## Small molecules in the cervix of pregnant sows fed a low-fibre diet (negative-ion LC-MS)

Landrace x Yorkshire sows in their second or third parity were fed a low-fibre gestation diet (3.73% crude fibre) from breeding through the 114-day pregnancy. Cervical tissue was collected at euthanasia, extracted with methanol and acetonitrile, and profiled by untargeted reverse-phase LC-MS in negative ion mode. The wider study tested whether adding dietary fibre and N-carbamylglutamate, a stable analogue of N-acetylglutamate that promotes arginine synthesis, changes the uterine environment.

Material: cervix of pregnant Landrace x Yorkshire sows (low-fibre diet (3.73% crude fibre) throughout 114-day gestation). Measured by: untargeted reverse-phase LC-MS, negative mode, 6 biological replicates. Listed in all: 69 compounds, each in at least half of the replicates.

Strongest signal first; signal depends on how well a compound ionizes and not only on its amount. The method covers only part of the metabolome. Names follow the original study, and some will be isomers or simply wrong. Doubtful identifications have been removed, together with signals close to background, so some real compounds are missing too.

Hippuric acid; Phosphate; Indoxyl sulfate; Glucose 6-phosphate; Azelaic acid; Aspartic acid; Glucuronic acid; Malic acid; Uric acid; Isovalerylglycine; Phosphoethanolamine; IMP; N-Acetylneuraminic acid; Pseudouridine.
Inosine; Phenyllactic acid; Pantothenic acid; Ribose; Citric acid; 2-Hydroxyglutaric acid; Indolelactic acid; Xanthosine; Ribulose 5-phosphate; Glyceric acid; Sedoheptulose 7-phosphate; N-Acetylglutamic acid; Adipic acid; Succinic acid.
2-Hydroxyisobutyric acid; GMP; 1-Methylguanosine; Asparagine; cis-Aconitic acid; LPC 18:2; Isobutyrylglycine; N-Acetylaspartic acid; beta-Alanine; N2,N2-Dimethylguanosine; LPE 18:1; N-Acetylalanine; Tryptophan; UMP.
Ketoleucine; Guanosine; Cystine; Methylmalonic acid; Glycine; N-Acetylasparagine; 4'-Phosphopantothenic acid; Orotic acid; PG 18:0_18:2; 2-Oxoglutaric acid; Malonic acid; Glycerol 3-phosphate; Chenodeoxycholic acid; Glycocholic acid.
AMP; 2-Methylbutyrylglycine; Glycodeoxycholic acid; Hexanoylglycine; Asp-Leu; LPE 16:0; LPE 18:2; Phosphoenolpyruvic acid; Gly-Ile; Asp-Val; Deoxyinosine; Glycochenodeoxycholic acid; Val-Ile.

Hippuric acid leads the list, and indoxyl sulfate is third after phosphate. Both are host–gut-microbe co-metabolites that circulate in the blood, so part of their signal probably comes from blood in the tissue, and negative-mode intensity also depends strongly on how well each compound ionizes. Tissue-derived intermediates are also well represented, including glucose 6-phosphate, the pentose-phosphate sugars ribulose 5-phosphate and sedoheptulose 7-phosphate, TCA-cycle acids and purine nucleotides such as IMP.